Title: Annotated small molecules in unspiked pooled human serum by negative-mode reverse-phase LC-HRMS

Serum obtained from a blood bank was homogenised and split into aliquots. These aliquots were not spiked with the test mix of pesticides, drugs and endogenous metabolites used elsewhere in the study. Small molecules were extracted by cold methanol protein precipitation and analysed by reverse-phase UPLC on a QTOF instrument in negative ion mode. Features were annotated by suspect screening against a xenobiotic library, based on accurate mass, retention time and isotope pattern.

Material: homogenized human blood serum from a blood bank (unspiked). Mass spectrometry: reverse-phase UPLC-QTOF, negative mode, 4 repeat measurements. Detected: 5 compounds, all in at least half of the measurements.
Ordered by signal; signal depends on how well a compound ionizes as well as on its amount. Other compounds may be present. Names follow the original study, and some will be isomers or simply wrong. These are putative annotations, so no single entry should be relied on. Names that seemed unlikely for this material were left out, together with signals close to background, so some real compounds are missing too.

  Docosahexaenoic acid
  Paraxanthine
  Ibuprofen
  Acesulfame
  4-Hydroxybenzoic acid

Alongside the omega-3 fatty acid docosahexaenoic acid, the list includes exposure markers from everyday life: paraxanthine (the main caffeine metabolite), the artificial sweetener acesulfame, and the painkiller ibuprofen. Because the serum is pooled material, these compounds reflect the combined exposures of the donors and not of any one person. The four replicates are repeat analyses of this single homogenised material, not separate individuals.